Cetobacterium somerae supplementation in high-fat-fed largemouth bass: intestinal-content metabolites (positive mode)

Largemouth bass fed a high-fat diet were given feed with or without live Cetobacterium somerae LY-01, an anaerobic bacterium that commonly dominates the gut of freshwater fish and is being tested as a probiotic. Intestinal contents, pooled from several fish per replicate, were compared by untargeted positive-mode LC-MS.

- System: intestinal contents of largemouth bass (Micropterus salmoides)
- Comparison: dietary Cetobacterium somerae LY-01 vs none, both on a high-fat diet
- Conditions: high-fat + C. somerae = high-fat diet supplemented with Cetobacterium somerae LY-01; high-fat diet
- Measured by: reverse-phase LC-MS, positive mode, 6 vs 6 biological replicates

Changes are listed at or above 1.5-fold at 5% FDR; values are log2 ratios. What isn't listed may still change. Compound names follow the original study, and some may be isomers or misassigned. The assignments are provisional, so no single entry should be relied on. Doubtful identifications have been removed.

Of 224 compounds compared, 7 were higher and 13 lower in “high-fat + C. somerae” than in “high-fat diet”.

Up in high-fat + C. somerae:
Compound	Log2 fold change
Pro-Leu	+2.2
Val-Met	+1.4
Taurine	+1.0
PC 16:0_16:0	+0.8
CAR 8:0	+0.7
CAR 10:0	+0.7
CAR 10:1	+0.6

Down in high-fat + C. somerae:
Molecule	Log2 fold change
Betaine	-2.4
Glu-Lys	-1.3
Glu-Glu	-1.3
Serine	-1.2
Asparagine	-1.0
N6,N6,N6-Trimethyllysine	-0.9
Arginine	-0.8
Asp-Phe	-0.8
Threonine	-0.8
Glu-Tyr	-0.8
Gly-Lys	-0.7
Lysine	-0.7
Glu-Leu	-0.6

Betaine falls about fivefold with the bacterium, together with several free amino acids (serine, asparagine, arginine, threonine, lysine) and glutamyl dipeptides. Pro-Leu and taurine rise, as do a few medium-chain acylcarnitines. The supplemented fish ingest live bacteria, whose own metabolism can contribute directly to the gut contents.